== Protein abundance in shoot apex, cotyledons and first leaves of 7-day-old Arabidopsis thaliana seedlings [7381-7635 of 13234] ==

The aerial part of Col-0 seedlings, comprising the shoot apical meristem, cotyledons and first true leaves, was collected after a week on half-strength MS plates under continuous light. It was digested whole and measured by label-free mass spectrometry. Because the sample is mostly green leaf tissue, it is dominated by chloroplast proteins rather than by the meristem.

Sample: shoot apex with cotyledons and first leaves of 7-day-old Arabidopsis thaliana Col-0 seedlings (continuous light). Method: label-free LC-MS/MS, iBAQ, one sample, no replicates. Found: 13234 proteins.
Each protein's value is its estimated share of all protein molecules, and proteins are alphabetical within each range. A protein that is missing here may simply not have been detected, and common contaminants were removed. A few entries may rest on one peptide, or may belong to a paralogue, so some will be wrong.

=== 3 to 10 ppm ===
AAE14 2-succinylbenzoate--CoA ligase, chloroplastic/peroxisomal
ABCB4 ABC transporter B family member 4
ABIL1 Protein ABIL1
AGM2 Arabinogalactan O-methyltransferase 2
AOX1A Ubiquinol oxidase 1a, mitochondrial
ARID6 AT-rich interactive domain-containing protein 6
ARL8C ADP-ribosylation factor-like protein 8c
ARPC1A Actin-related protein 2/3 complex subunit 1A
ASIL2 Trihelix transcription factor ASIL2
At1g01180 S-adenosyl-L-methionine-dependent methyltransferases superfamily protein
At1g03140 Pre-mRNA-splicing factor 18
At1g03210 Uncharacterized protein
At1g06050 Protein ENHANCED DISEASE RESISTANCE 2 C-terminal domain-containing protein
At1g06840 Probable LRR receptor-like serine/threonine-protein kinase At1g06840
At1g12930 Exportin-1/Importin-beta-like domain-containing protein
AT1G15420
At1g21370 (thale cress) hypothetical protein
At1g21390 (thale cress) hypothetical protein
At1g21400 2-oxoisovalerate dehydrogenase subunit alpha 1, mitochondrial
At1g23170 Uncharacterized protein
At1g23205 (thale cress) hypothetical protein
At1g23400 CRS2-associated factor 2, chloroplastic
At1g23960 UPF0725 protein At1g23960
At1g29120 DUF676 domain-containing protein
At1g30300 (thale cress) hypothetical protein
At1g34380 5'-3' exonuclease domain-containing protein
At1g34570 Essential protein Yae1, N-terminal
At1g44810 Probable transcription factor At1g44810
At1g51540 At1g51540
At1g54790 GDSL esterase/lipase At1g54790
At1g56290 CwfJ-like family protein
At1g61690 At1g61690
At1g62730 At1g62730
At1g67870 Glycine-rich protein
At1g68400 Probable leucine-rich repeat receptor-like protein kinase At1g68400
At1g70280 NHL domain-containing protein
At1g71070 At1g71070/F23N20_6
At1g73200 SMP-LTD domain-containing protein
At1g73930 AT1G73930 protein
At1g73940 (thale cress) hypothetical protein
At1g76200 NADH dehydrogenase [ubiquinone] 1 beta subcomplex subunit 2
At1g80720 At1g80720
At2g26110 Uncharacterized protein At2g26110
At2g26810 Methyltransferase family protein
At2g26970 Oligoribonuclease
At2g33585 Subtilisin-like protease
At2g34930 Disease resistance family protein / LRR family protein
At2g35585 Cystic fibrosis transmembrane conductance regulator
At2g36420 (thale cress) hypothetical protein
At2g38780 Cytochrome C oxidase subunit
At2g39360 Probable receptor-like protein kinase At2g39360
At2g40110 Protein yippee-like
At2g40815 Calcium-dependent lipid-binding (CaLB domain) family protein
At2g41250 Haloacid dehalogenase-like hydrolase (HAD) superfamily protein
At3g04490 Exportin-4
At3g06610 DNA-binding enhancer protein-like protein
At3g07690 Glycerol-3-phosphate dehydrogenase [NAD(+)] At3g07690, cytosolic
At3g08890 DUF538 family protein
At3g09540 Pectate lyase
At3g12640 RNA binding (RRM/RBD/RNP motifs) family protein
At3g12685 Acid phosphatase/vanadium-dependent haloperoxidase-related protein
At3g13440 Methyltransferase small domain-containing protein
At3g15160 AP-5 complex subunit zeta-1
At3g16175 Acyl-coenzyme A thioesterase 13
At3g18430 Calcineurin b subunit (Protein phosphatase 2b regulatory subunit)-like protein
At3g20800 Cell differentiation protein RCD1 homolog
At3g22120 Hydrophobic seed protein domain-containing protein
At3g26960 Pollen Ole e 1 allergen and extensin family protein
At3g27700 Zinc finger CCCH domain-containing protein 41
At3g48540 dCMP deaminase
At3g53980 (thale cress) hypothetical protein
At3g54970 D-aminoacid aminotransferase-like PLP-dependent enzymes superfamily protein
At3g56510 RRM domain-containing protein
At3g58030 E3 ubiquitin-protein ligase RMA
At3g60360 Probable U3 small nucleolar RNA-associated protein 11
AT3G62650
At4g01090 AT4G01090 protein
At4g01790 At4g01790
At4g15955 Alpha/beta-Hydrolases superfamily protein
At4g17650 (thale cress) hypothetical protein
At4g18070 AT4G18070 protein
At4g23330 BLOC-1-related complex subunit 6 C-terminal helix domain-containing protein
At4g23540 ARM repeat superfamily protein
At4g25770 (thale cress) hypothetical protein
At4g30060 (thale cress) hypothetical protein
At5g04047 S-protein homolog
At5g05960 AT5G05960 protein
At5g06590 Uncharacterized protein
At5g08440 Transmembrane protein
At5g09270 (thale cress) hypothetical protein
At5g09450 Pentatricopeptide repeat-containing protein At5g09450, mitochondrial
At5g09995 Transmembrane protein
At5g11640 Thioredoxin superfamily protein
At5g11730 At5g11730
At5g11760 (thale cress) hypothetical protein
At5g16890 Exostosin family protein
At5g16930 AAA+ ATPase domain-containing protein
At5g17840 (thale cress) hypothetical protein
At5g18850 Low-density receptor-like protein
At5g20970 HSP20-like chaperones superfamily protein
At5g28300 Trihelix transcription factor GTL2
At5g28830 Calcium-binding EF hand family protein
At5g35400 tRNA pseudouridine synthase
At5g36290 GDT1-like protein 3
At5g38460 Probable dolichyl pyrophosphate Man9GlcNAc2 alpha-1,3-glucosyltransferase
At5g40570 Surfeit locus protein 2 (SURF2)
At5g41330 BTB/POZ domain-containing protein At5g41330
At5g41870 At5g41870
At5g42320 Zn-dependent exopeptidases superfamily protein
AT5G43310
At5g51220 Uncharacterized protein At5g51220
At5g53800 Uncharacterized protein
At5g57610 Protein kinase domain-containing protein
At5g58300 Probable inactive receptor kinase At5g58300
At5g60680 Senescence regulator
At5g61450 P-loop containing nucleoside triphosphate hydrolases superfamily protein
At5g61820 Stress up-regulated Nod 19 protein
At5g65650 Uncharacterized protein
ATG4A Cysteine protease ATG4a
ATG4B Cysteine protease ATG4b
ATG6 Beclin-1-like protein
ATG9 Autophagy-related protein 9
ATILP1
ATTI4 Defensin-like protein 196
B'ETA Serine/threonine protein phosphatase 2A 59 kDa regulatory subunit B' eta isoform
BAC1 Mitochondrial arginine transporter BAC1
BZIP16 bZIP transcription factor 16
BZIP18 bZIP transcription factor 18
CAPH Condensin complex subunit 2
CBSPPR1 Pentatricopeptide repeat-containing protein At5g10690
CCC1 Cation-chloride cotransporter 1
CDC48C Cell division control protein 48 homolog C
CDKB2-1 Cyclin-dependent kinase B2-1
CDKD-2 Cyclin-dependent kinase D-2
CDS2 Phosphatidate cytidylyltransferase 2
CESA2 Cellulose synthase A catalytic subunit 2 [UDP-forming]
CID8 Polyadenylate-binding protein-interacting protein 8
CIPK3 CBL-interacting serine/threonine-protein kinase 3
CKL7 Casein kinase 1-like protein 7
CML24 Calcium-binding protein CML24
CP1 Calcium-binding protein CP1
CPK6 Calcium-dependent protein kinase 6
CRCK3 Calmodulin-binding receptor-like cytoplasmic kinase 3
CRK19 Cysteine-rich receptor-like protein kinase 19
CRK9 Putative cysteine-rich receptor-like protein kinase 9
CSLB3 Cellulose synthase-like protein B3
CWINV3 Beta-fructofuranosidase, insoluble isoenzyme CWINV3
CYP77B1
DMT1 DNA (cytosine-5)-methyltransferase 1
DOF5.4 Dof zinc finger protein DOF5.4
DWA2 WD repeat-containing protein DWA2
ECI1 Enoyl-CoA delta isomerase 1, peroxisomal
EER5 Enhanced ethylene response protein 5
EXO84C Exocyst complex component EXO84C
FH7 Formin-like protein 7
FIPS5 FIP1[V]-like protein
FUT13 Alpha-(1,4)-fucosyltransferase
GBF2 G-box-binding factor 2
GET3C ATPase GET3C
GFAT1 Glutamine--fructose-6-phosphate aminotransferase [isomerizing] 1
GFT1 GDP-fucose transporter 1
GIL1 Protein GRAVITROPIC IN THE LIGHT 1
GLX2-1 Hydroxyacylglutathione hydrolase 1, mitochondrial
GNAT4 GCN5-related N-acetyltransferase 4, chloroplastic
HAG1 Histone acetyltransferase GCN5
HHP3 Heptahelical transmembrane protein 3
HNL Alpha-hydroxynitrile lyase
HSP15.4 15.4 kDa class V heat shock protein
ICU11 2-oxoglutarate and iron-dependent oxygenase domain-containing protein ICU11
INVD Probable alkaline/neutral invertase D
IQD30 Protein IQ-DOMAIN 30
IQM4 IQ domain-containing protein IQM4
JMJ22 Arginine-specific demethylase JMJ22
KCS12 3-ketoacyl-CoA synthase 12
KIN7D Kinesin-like protein KIN-7D, mitochondrial
KLCR2 Protein KINESIN LIGHT CHAIN-RELATED 2
KLCR3 Protein KINESIN LIGHT CHAIN-RELATED 3
KPHMT2 3-methyl-2-oxobutanoate hydroxymethyltransferase 2, mitochondrial
LA2 La protein 2
LSM1B Sm-like protein LSM1B
MAN2 Mannan endo-1,4-beta-mannosidase 2
matK Maturase K
MBD2 Methyl-CpG-binding domain-containing protein 2
MBP2C Protein MICROTUBULE BINDING PROTEIN 2C
MED7A Mediator of RNA polymerase II transcription subunit 7a
MES18 Methylesterase 18
MICU Calcium uptake protein, mitochondrial
MKK4 Mitogen-activated protein kinase kinase 4
MPK9 Mitogen-activated protein kinase 9
MSSP1 Monosaccharide-sensing protein 1
MTERF5 Transcription termination factor MTERF5, chloroplastic
NBR1 Protein NBR1 homolog
NFD2 Protein NUCLEAR FUSION DEFECTIVE 2
NFXL1 NF-X1-type zinc finger protein NFXL1
NRT2.7 High affinity nitrate transporter 2.7
NUDT9 Nudix hydrolase 9
NYC1 Probable chlorophyll(ide) b reductase NYC1, chloroplastic
OPT4 Oligopeptide transporter 4
PAH1 Phosphatidate phosphatase PAH1
PAT09 Probable protein S-acyltransferase 9
PAT14 Probable protein S-acyltransferase 14
PAT18 Protein S-acyltransferase 18
PAT1H1 Protein PAT1 homolog 1
PBL17 Probable serine/threonine-protein kinase PBL17
PDPK2 3-phosphoinositide-dependent protein kinase 2
PEPR1 Leucine-rich repeat receptor-like protein kinase PEPR1
PHYLLO Protein PHYLLO, chloroplastic
PILS3 Protein PIN-LIKES 3
PIP2-5 Probable aquaporin PIP2-5
PIPC SMR domain-containing protein At5g58720
PME61 Probable pectinesterase/pectinesterase inhibitor 61
PMEI11 Pectinesterase inhibitor 11
PMP22 Peroxisomal membrane protein PMP22
POLIA DNA polymerase I A, chloroplastic/mitochondrial
PPA1 Soluble inorganic pyrophosphatase 1
PRA1B6 PRA1 family protein B6
PSAH2 Photosystem I reaction center subunit VI-2, chloroplastic
PSD Exportin-T
PSI3 Protein PSK SIMULATOR 3
PURU2 Formyltetrahydrofolate deformylase 2, mitochondrial
PXC3 Leucine-rich repeat receptor-like tyrosine-protein kinase PXC3
QKY Protein QUIRKY
RABE1E Ras-related protein RABE1e
RH17 DEAD-box ATP-dependent RNA helicase 17
RH18 DEAD-box ATP-dependent RNA helicase 18
RH57 DEAD-box ATP-dependent RNA helicase 57
RICE2 Protein RISC-INTERACTING CLEARING 3'-5' EXORIBONUCLEASE 2
ROS3 Protein REPRESSOR OF SILENCING 3
RPA3B Replication protein A 14 kDa subunit B
RPL10B Large ribosomal subunit protein uL16y
RPP5 Disease resistance protein RPP5
SAC4 Phosphoinositide phosphatase SAC4
SBT2.5 Subtilisin-like protease SBT2.5
SEI1 Seipin-1
SGS3 Protein SUPPRESSOR OF GENE SILENCING 3
SHM7 Serine hydroxymethyltransferase 7
SIA2 Sialyltransferase-like protein 2
SSL8 Protein STRICTOSIDINE SYNTHASE-LIKE 8
SUA SUPPRESSOR OF ABI3-5
SUB Protein STRUBBELIG
THE1 Receptor-like protein kinase THESEUS 1
TOL5 TOM1-like protein 5
TTL3 Inactive TPR repeat-containing thioredoxin TTL3
ULP2B Probable ubiquitin-like-specific protease 2B
UPL6 E3 ubiquitin-protein ligase UPL6
URGT2 UDP-rhamnose/UDP-galactose transporter 2
UTR3 UDP-galactose/UDP-glucose transporter 3
UVR3 (6-4)DNA photolyase
VTE5 Phytol kinase 1, chloroplastic
WAP WPP domain-associated protein
WDL2 Protein WVD2-like 2
WRKY4 Probable WRKY transcription factor 4
XBAT35 Putative E3 ubiquitin-protein ligase XBAT35
XCP1 Cysteine protease XCP1
YIP4B Protein YIP4b